**PC 18:0_22:4**

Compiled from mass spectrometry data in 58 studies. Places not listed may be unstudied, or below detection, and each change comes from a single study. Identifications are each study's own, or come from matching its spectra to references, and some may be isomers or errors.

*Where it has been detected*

liver (Mus musculus) [5 studies]
brain (Mus musculus) [4 studies]
heart (Mus musculus) [4 studies]
blood plasma (Homo sapiens) [3 studies]
blood serum (Mus musculus) [2 studies]
CHO-K1 cells (Cricetulus griseus) [1 study]
HCT116 cells (Homo sapiens) [1 study]
blood (Homo sapiens) [1 study]
blood serum (Homo sapiens) [1 study]
HEK293T cells (Homo sapiens) [1 study]
iPSC-derived brain organoids (Homo sapiens) [1 study]
colorectal tumor (Homo sapiens) [1 study]
breast cancer xenograft (Homo sapiens with Mus musculus) [1 study]
breast cancer xenograft (Homo sapiens with Mus musculus with Gallus gallus) [1 study]
SH-SY5Y cells (Homo sapiens) [1 study]
gingiva (Homo sapiens) [1 study]
uterine fluid (Homo sapiens) [1 study]
meningioma (Homo sapiens) [1 study]
OVCAR-8 cells (Homo sapiens) [1 study]
786-O cells (Homo sapiens) [1 study]
cerebral cortex (Homo sapiens) [1 study]
corpus callosum (Homo sapiens) [1 study]
PANC-1 cells (Homo sapiens) [1 study]
breast cancer cell lines (Homo sapiens) [1 study]
gastrocnemius muscle (Mus musculus) [1 study]
striatum (Mus musculus) [1 study]
cancer-associated adipocytes (Mus musculus) [1 study]
bone marrow-derived osteoclasts (Mus musculus) [1 study]
skin wound (Mus musculus) [1 study]
spleen B cells (Mus musculus) [1 study]
colon (Mus musculus) [1 study]
C2C12 cells (Mus musculus) [1 study]
subcutaneous adipose tissue (Mus musculus) [1 study]
kidney (Mus musculus) [1 study]
blood plasma (Mus musculus) [1 study]
cerebral cortex (Mus musculus) [1 study]
retina (Mus musculus) [1 study]
hippocampus (Mus musculus) [1 study]
skeletal muscle satellite cells (Ovis aries) [1 study]
left ventricle (Papio anubis) [1 study]
left ventricle (Rattus norvegicus) [1 study]
cardiomyocytes (Rattus norvegicus) [1 study]
backfat (Sus scrofa) [1 study]
liver (Sus scrofa) [1 study]
blood serum (Sus scrofa) [1 study]

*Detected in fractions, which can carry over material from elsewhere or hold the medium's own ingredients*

U251 cells, Golgi apparatus (Homo sapiens) [1 study]
U251 cells, endoplasmic reticulum (Homo sapiens) [1 study]
brain, Golgi apparatus (Homo sapiens) [1 study]
brain, synaptic junctions (Mus musculus) [1 study]

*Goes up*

two-hit HFpEF (high-fat diet + L-NAME) vs control [heart tissue of mice]: 4.3-fold (n=3)
ischemia-reperfusion injury (45 days) vs uninjured, young mice [kidneys of male C57BL/6J mice]: 1.7-fold (n=3)
ischemia-reperfusion injury (45 days) vs uninjured, aged mice [kidneys of male C57BL/6J mice]: 2.4-fold (n=3)
MMD knockout vs non-targeting control [human OVCAR-8 ovarian carcinoma cells]: 2.2-fold (n=3)

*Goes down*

Darapladib vs no inhibitor, both during 5 days of RANKL-induced osteoclast differentiation [osteoclasts differentiated with RANKL from mouse bone marrow-derived macrophages]: 1.7-fold (n=5)
ECI2 overexpression vs negative control vector [human HCT116 colorectal cancer cells]: 2.6-fold (n=3)
Rhein hydrogel vs vehicle [biofilm-infected diabetic skin wound tissue of C57BL/6J mice]: 1.8-fold (n=3)
Acaca deficiency vs control, day 8 after LCMV infection [donor T follicular helper cells sorted from spleens of mouse recipients 8 days after LCMV infection]: 1.8-fold (n=4)

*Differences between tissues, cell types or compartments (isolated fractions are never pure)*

epicardial vs abdominal subcutaneous adipose tissue, wild type [Sus scrofa]: 5.3-fold higher (n=3)
endoplasmic reticulum vs Golgi apparatus, IDH1 wild-type cells [Homo sapiens U251 cells]: 1.8-fold higher (n=3)